## Polar metabolites detected in cecal contents of 14-day-old broiler chickens

Cecal contents were taken from young broiler chickens and extracted with cold methanol, acetonitrile and water, then analysed by hydrophilic-interaction liquid chromatography with high-resolution mass spectrometry. The birds came from a study of tibial dyschondroplasia, a growth-plate disorder of fast-growing broilers induced here by feeding the fungicide thiram. The birds included healthy controls, thiram-fed birds, and thiram-fed birds given a strontium chelate carried on a polysaccharide from the medicinal herb Achyranthes bidentata, so the list covers all three conditions together.

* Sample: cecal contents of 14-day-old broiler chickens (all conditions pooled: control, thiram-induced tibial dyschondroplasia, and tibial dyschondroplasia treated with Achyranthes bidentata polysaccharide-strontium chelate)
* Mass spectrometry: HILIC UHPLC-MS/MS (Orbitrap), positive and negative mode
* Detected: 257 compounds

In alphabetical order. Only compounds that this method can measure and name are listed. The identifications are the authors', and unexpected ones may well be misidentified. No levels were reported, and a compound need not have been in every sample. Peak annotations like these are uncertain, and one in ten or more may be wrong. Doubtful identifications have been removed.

* 1-Methylguanine
* 1-Methylguanosine
* 12-Ketolithocholic acid
* 2-Aminobutyric acid
* 2-Hydroxy-3-methylbutyric acid
* 2-Hydroxybutyric acid
* 2-Hydroxyglutaric acid
* 2-Oxobutanoic acid
* 2-Oxoglutaric acid
* 3-(3-Hydroxyphenyl)propanoic acid
* 3-Hydroxybutyric acid
* 3-Hydroxyisovaleric acid
* 3-Methyl-2-oxobutanoic acid
* 3-Methyl-2-oxovaleric acid
* 4-Guanidinobutanoic acid
* 4-Hydroxybenzoic acid
* 4-Hydroxyphenylpyruvic acid
* 5'-Methylthioadenosine
* 5-Aminopentanoic acid
* Adenine
* Adenosine
* Ala-Leu
* Ala-Pro
* Ala-Ser
* Alanine
* Arachidonic acid
* Arg-Arg
* Arg-Leu
* Arg-Met
* Arg-Phe
* Arg-Pro
* Arg-Val
* Arginine
* Asn-Arg
* Asp-Val
* Aspartic acid
* Azelaic acid
* Benzoic acid
* Betaine
* Butyric acid
* Capric acid
* CAR 16:0
* CAR 18:0
* CAR 18:1
* CAR 2:0
* CAR 3:0
* CAR 5:0
* Carnitine
* Carnosine
* Chenodeoxycholic acid
* Cholic acid
* Choline
* Citric acid
* Citrulline
* Creatine
* Creatinine
* Cyclo(Gly-Pro)
* Cyclo(Leu-Pro)
* Cyclo(Pro-Tyr)
* Cytidine
* Cytosine
* Deoxycholic acid
* Deoxycytidine
* Deoxyguanosine
* Deoxyinosine
* Deoxyribose
* Deoxyuridine
* Desaminotyrosine
* Dihydroferulic acid
* Dihydrothymine
* Dihydrouridine
* Docosapentaenoic acid
* Ethylmalonic acid
* FA 20:1
* FA 20:2
* FA 22:4
* FAD
* Formiminoglutamic acid
* Fructose
* Fumaric acid
* gamma-Glu-Leu
* Gln-Arg
* Gln-Ile
* Glu-Arg
* Glu-His
* Glu-Leu
* Glu-Phe
* Gluconolactone
* Glucose
* Glucose 6-phosphate
* Glucuronic acid
* Glutamine
* Glutarylcarnitine
* Gly-Arg
* Gly-Leu
* Glyceric acid
* Glycerophosphocholine
* Glycolic acid
* Guanine
* Guanosine
* Heptadecanoic acid
* His-Arg
* His-His
* His-Ile
* Histamine
* Hydrocinnamic acid
* Hydroxyisocaproic acid
* Hydroxyphenyllactic acid
* Hypoxanthine
* Ile-Ala
* Ile-Gln
* Ile-Ile
* Ile-Phe
* Ile-Pro
* Ile-Thr
* Ile-Trp
* Ile-Val
* Imidazoleacetic acid
* Indole-3-acetic acid
* Indole-3-carboxaldehyde
* Indole-3-carboxylic acid
* Indole-3-propionic acid
* Indolelactic acid
* Inosine
* Isobutyrylglycine
* Isoleucine
* Isomaltose
* Isovalerylglycine
* Kynurenic acid
* Lactic acid
* Leu-Ala
* Leu-Leu
* Leu-Met
* Leu-Phe
* Leu-Trp
* Leu-Tyr
* Leu-Val
* Leucine
* Linoleic acid
* Lithocholic acid
* LPC 16:1
* LPC 18:0
* LPC 18:2
* LPC 20:4
* LPE 16:0
* LPE 18:0
* LPE 18:1
* LPE 20:4
* Lys-Ala
* Lys-Gln
* Lys-Gly
* Lys-Ile
* Lys-Leu
* Lys-Phe
* Lys-Pro
* Lys-Trp
* Lysine
* Malic acid
* Malonic acid
* Maltotriose
* Mannose
* Met-Tyr
* Methionine
* Mevalonic acid
* MG 18:1
* myo-Inositol
* N-Acetylarginine
* N-Acetylasparagine
* N-Acetylcadaverine
* N-Acetylgalactosamine
* N-Acetylglutamic acid
* N-Acetylglutamine
* N-Acetylhistidine
* N-Acetylleucine
* N-Acetylmethionine
* N-Acetylphenylalanine
* N-Acetylputrescine
* N-Acetyltyrosine
* N-Acetylvaline
* N2-Acetyllysine
* N5-Acetylornithine
* N6,N6,N6-Trimethyllysine
* N6-Acetyllysine
* NAD+
* Nicotinamide
* Nicotinic acid
* Orotic acid
* p-Cresol sulfate
* Palmitic acid
* Pantothenic acid
* PC 16:0_16:0
* PC 16:0_18:1
* PC 16:0_18:2
* PC 16:0_22:6
* PC 18:0_22:6
* PC O-16:0/20:4
* PC P-16:0_18:1
* PE 16:0_18:1
* PE 16:0_18:2
* PE 18:0_18:2
* PE P-16:0/20:4
* PE P-18:0/18:1
* Pentadecanoic acid
* Phe-Gly
* Phe-Pro
* Phenylacetic acid
* Phenylalanine
* Phenyllactic acid
* Phosphate
* Phosphocholine
* PI 18:0_20:4
* Pipecolic acid
* Pro-Ile
* Proline
* Pseudouridine
* Pyridoxamine
* Pyridoxine
* Pyroglutamic acid
* Pyruvic acid
* Riboflavin
* Ribose
* S-Adenosylhomocysteine
* Sedoheptulose
* Ser-Leu
* Serine
* SM 34:1;O2
* Sphingosine
* Taurine
* Thiamine
* Thr-Asp
* Thr-Leu
* Thr-Lys
* Thr-Pro
* Thr-Ser
* Thr-Thr
* Threonic acid
* Threonine
* Thymidine
* Thymine
* Trp-Pro
* Tryptamine
* Tyr-Pro
* Tyramine
* Tyrosine
* Uracil
* Uric acid
* Uridine
* Urocanic acid
* Val-Ala
* Val-Met
* Val-Phe
* Val-Pro
* Val-Trp
* Val-Tyr
* Val-Val
* Valine
* Xanthine

Many of the compounds are typical products of gut bacteria, including the secondary bile acids deoxycholic and lithocholic acid, butyric acid, desaminotyrosine, indole-3-propionic acid and phenyllactic acid. Numerous dipeptides and N-acetylated amino acids also appear, consistent with ongoing protein digestion in the cecum. The list gives names only, so it says nothing about which compounds are abundant.